== Fecal metabolites of high-fat-diet mice given Hypsizygus marmoreus compared with high-fat diet alone ==

Mice on a high-fat diet, a model of diet-induced fatty liver, either received the edible beech (shimeji) mushroom Hypsizygus marmoreus or did not. Their feces were analysed by untargeted hydrophilic-interaction LC-MS/MS. The mushroom was studied because fungi related to it were more common in the gut of healthy children than in children with fatty liver disease.

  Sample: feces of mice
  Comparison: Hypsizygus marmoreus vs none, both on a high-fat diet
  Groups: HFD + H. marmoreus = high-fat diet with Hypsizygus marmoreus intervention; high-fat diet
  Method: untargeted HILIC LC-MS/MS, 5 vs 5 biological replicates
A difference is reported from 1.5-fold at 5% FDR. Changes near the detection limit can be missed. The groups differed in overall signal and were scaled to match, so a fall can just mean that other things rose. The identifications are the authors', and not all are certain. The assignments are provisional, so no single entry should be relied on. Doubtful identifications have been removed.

Of 326 compounds tested, 10 were higher and 27 lower in “HFD + H. marmoreus” than in “high-fat diet”.

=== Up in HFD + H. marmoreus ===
  PI 16:0_18:2: 45-fold
  Ser-Pro: 2.8-fold
  Uridine: 2.5-fold
  Guanidoacetic acid: 2.5-fold
  Pyridoxine: 2.2-fold
  Adenosine: 2-fold
  Cytidine: 2-fold
  beta-Muricholic acid: 1.9-fold
  Guanosine: 1.8-fold
  12-Ketolithocholic acid: 1.7-fold

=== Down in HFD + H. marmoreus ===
  Hydrocinnamic acid: 6.4-fold
  Phe-Leu or Leu-Phe: 3.9-fold
  Leu-Thr: 3.7-fold
  Thr-Leu: 3.7-fold
  Phe-Lys: 3.4-fold
  Phe-Val: 3.2-fold
  Tyr-Ile: 3.1-fold
  Ile-Met: 3-fold
  Tyr-Ala: 3-fold
  Thr-Arg: 2.9-fold
  Leu-Val or Val-Ile: 2.8-fold
  Lys-Thr: 2.8-fold
  Phe-Arg: 2.8-fold
  Lys-Glu: 2.8-fold
  Leu-Trp: 2.7-fold
  Lys-Gln: 2.7-fold
  Lys-Asn: 2.7-fold
  Val-Met: 2.6-fold
  Ile-Phe: 2.5-fold
  Phe-Gln: 2.5-fold
  Glutamine: 2.4-fold
  Phe-Asn: 2.4-fold
  Ala-Thr: 2.2-fold
  Val-Ser: 2.2-fold
  Met-Ala: 2.1-fold
  Ala-Phe: 2-fold
  Phe-Phe: 2-fold

Most of the lower rows are short dipeptides. The high-fat diet had raised many of these, and with the mushroom several fall back close to levels seen on the control diet. Nucleosides such as uridine, adenosine, cytidine and guanosine, and the mouse bile acid beta-muricholic acid, are modestly higher with the mushroom.